## Chenodeoxycholic acid sulfate

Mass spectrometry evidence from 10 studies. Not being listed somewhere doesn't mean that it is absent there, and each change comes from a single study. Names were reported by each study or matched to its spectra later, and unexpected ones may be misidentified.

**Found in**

- blood serum (Homo sapiens)	2 studies
- blood plasma (Homo sapiens)	1 study
- urine (Homo sapiens)	1 study
- meconium (Homo sapiens)	1 study
- feces (Homo sapiens)	1 study
- cecal contents (Mus musculus)	1 study
- feces (Mus musculus)	1 study
- cecal content (Rattus norvegicus)	1 study
- blood serum (Rattus norvegicus)	1 study

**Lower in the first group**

- blood plasma of male obese cynomolgus monkeys fed a NASH-inducing diet; DT-109 vs vehicle, both on NASH diet: 26x (n=5)
- feces of female C57BL/6J mice; antibiotic treatment vs untreated: 4x (n=8)